== Trp-Asn ==

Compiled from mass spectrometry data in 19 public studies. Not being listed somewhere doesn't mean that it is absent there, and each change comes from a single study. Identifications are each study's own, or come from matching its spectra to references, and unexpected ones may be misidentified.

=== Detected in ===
- feces (Homo sapiens) | 2 studies
- intestinal contents (Acrossocheilus fasciatus) | 1 study
- fruiting body (Auricularia heimuer) | 1 study
- liver (Bos grunniens) | 1 study
- CHO cells (Cricetulus griseus) | 1 study
- intestine (Ctenopharyngodon idella) | 1 study
- cecal contents (Gallus gallus) | 1 study
- jejunal contents (Gallus gallus) | 1 study
- vagina (Homo sapiens) | 1 study
- diabetic foot ulcer (Homo sapiens with Staphylococcus aureus) | 1 study
- hepatocellular carcinoma (Mus musculus) | 1 study
- feces (Mus musculus) | 1 study
- intestine (Mus musculus) | 1 study
- cecal contents (Mus musculus) | 1 study
- gut contents (Mus musculus) | 1 study
- colon contents (Mus musculus) | 1 study
- root (Nicotiana tabacum) | 1 study

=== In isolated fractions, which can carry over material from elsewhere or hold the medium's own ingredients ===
- cell suspension culture, soluble fraction (Arabidopsis thaliana) | 1 study

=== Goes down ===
- Sphingomonas paucimobilis-conditioned vs uninoculated LB medium — LB broth culture supernatant for Sphingomonas paucimobilis — 5.2-fold (n=3)